Root metabolites of wild-type hybrid aspen under prolonged NaCl versus water

Potted wild-type hybrid aspen (Populus tremula × P. tremuloides, clone T89) were watered every 12 hours with NaCl solution, raising the concentration step by step to 150 mM, and then kept at that level. Control plants received water on the same schedule. Roots were harvested at the end of the treatment, eight hours after dawn, and profiled by gas chromatography–mass spectrometry.

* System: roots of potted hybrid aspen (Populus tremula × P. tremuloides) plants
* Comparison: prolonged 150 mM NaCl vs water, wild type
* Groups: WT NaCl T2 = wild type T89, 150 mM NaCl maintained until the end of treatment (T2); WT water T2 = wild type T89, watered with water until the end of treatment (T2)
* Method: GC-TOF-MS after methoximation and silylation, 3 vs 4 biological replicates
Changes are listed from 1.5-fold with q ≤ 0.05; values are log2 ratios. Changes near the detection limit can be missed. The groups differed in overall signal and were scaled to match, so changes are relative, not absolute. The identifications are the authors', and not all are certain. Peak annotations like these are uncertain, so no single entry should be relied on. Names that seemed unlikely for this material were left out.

Of 57 compounds compared, 1 was higher and 2 lower in “WT NaCl T2” than in “WT water T2”.

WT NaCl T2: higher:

| Metabolite | Log2 fold change | Replicates agreeing |
| --- | --- | --- |
| Galactinol | +1.3 | 3/3 |

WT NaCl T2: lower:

| Metabolite | Log2 fold change | Replicates agreeing |
| --- | --- | --- |
| Glucose | -2.8 | 3/3 |
| Fructose | -2.2 | 3/3 |

Glucose and fructose are markedly lower in salt-treated roots, while galactinol is higher. Galactinol is the galactosyl donor for raffinose-family oligosaccharides, which are linked to tolerance of osmotic and salt stress.